**Metabolites detected in liver of 21-day-old male rat pups born small or appropriate for gestational age (negative-ion LC-MS)**

Liver was taken from male rat pups at postnatal day 21. Some pups were born small for gestational age (SGA) and others appropriate for gestational age (AGA). Some SGA pups were treated with CRM197, a non-toxic diphtheria toxin mutant that binds and blocks heparin-binding EGF-like growth factor (HBEGF), a factor the study links to catch-up growth. Small polar metabolites and lipids were surveyed by untargeted reverse-phase LC-MS/MS in negative ion mode, and the detected names are pooled here across all groups.

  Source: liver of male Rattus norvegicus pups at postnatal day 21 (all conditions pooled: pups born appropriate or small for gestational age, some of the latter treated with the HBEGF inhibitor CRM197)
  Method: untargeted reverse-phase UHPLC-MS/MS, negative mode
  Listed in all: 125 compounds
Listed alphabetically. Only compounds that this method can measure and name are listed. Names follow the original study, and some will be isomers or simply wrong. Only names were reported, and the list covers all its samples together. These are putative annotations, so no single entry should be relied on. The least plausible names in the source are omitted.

  1-Methylguanosine
  12,13-DiHOME
  12-HETE
  13-HODE
  2'-Deoxyinosine
  2-Hydroxy-3-methylbutyric acid
  2-Hydroxybutyric acid
  2-Hydroxyglutaric acid
  3-Hydroxy-3-methylglutaric acid
  3-Hydroxybutyric acid
  3-Phosphoglyceric acid
  4-Pyridoxic acid
  5-Methyltetrahydrofolic acid
  9,10-DiHOME
  ADP
  Adrenic acid
  Ala-Leu
  AMP
  Anserine
  Arachidonic acid
  Ascorbic acid
  Asparagine
  Aspartic acid
  beta-Muricholic acid
  Capric acid
  Carnosine
  Cholic acid
  cis-Aconitic acid
  Citric acid
  CMP
  Coenzyme A
  Daidzein
  Deoxyuridine
  Dephospho-CoA
  Dihomo-gamma-linolenic acid
  EPA
  FA 20:2
  FA 22:5
  FAD
  FMN
  Fructose
  Fructose 6-phosphate
  gamma-Glu-Cys
  gamma-Glu-Leu
  Glu-Glu
  Glucose 6-phosphate
  Glutamic acid
  Glutamine
  Glutathione
  Glutathione disulfide
  Gly-Tyr
  Glycerol 3-phosphate
  GMP
  Guanosine
  Hippuric acid
  Histidine
  Hypotaurine
  IMP
  Indolelactic acid
  Indoxyl sulfate
  Lauric acid
  Leu-Pro
  LPA 16:0
  LPA 18:0
  LPA 18:1
  LPA 18:2
  LPC 14:0
  LPC 16:0
  LPC 17:0
  LPC 18:0
  LPC 18:1
  LPC 18:2
  LPC 20:3
  LPC 20:4
  LPC O-16:0
  LPC O-18:0
  LPE 16:0
  LPE 16:1
  LPE 18:0
  LPE 18:1
  LPE 18:2
  LPE 20:4
  LPE 22:6
  LPE O-16:1
  LPI 16:0
  LPI 18:1
  LPI 18:2
  LPI 20:4
  LPS 18:0
  LPS 18:1
  Lysine
  Malic acid
  Maltose
  Mannose 6-phosphate
  Methionine
  Myristic acid
  N-Acetylalanine
  N-Acetylaspartic acid
  N-Acetylglutamic acid
  N-Acetylneuraminic acid
  NAD+
  NADH
  NADP+
  Palmitic acid
  Pantothenic acid
  PC 18:2_18:2
  Pentadecanoic acid
  Phe-Pro
  Riboflavin
  Ribulose 5-phosphate
  Sedoheptulose 7-phosphate
  Serine
  Succinic acid
  Taurine
  Taurochenodeoxycholic acid
  Threonine
  Thymidine
  UDP-galactose
  UDP-N-acetylglucosamine
  UMP
  Uracil
  Uric acid
  Uridine
  Xanthine
  Xanthosine

The list looks like liver. It includes primary and rodent-type bile acids (cholic acid, beta-muricholic acid, taurochenodeoxycholic acid), intermediates of glycolysis and the pentose phosphate pathway such as glucose 6-phosphate and sedoheptulose 7-phosphate, and TCA-cycle acids. Nucleotide cofactors (NAD+, NADH, NADP+, FAD, coenzyme A), reduced and oxidized glutathione and many lysophospholipids also appear. Daidzein most likely comes from the diet. Hippuric acid is made by glycine conjugation of benzoate that comes largely from the diet and gut microbes.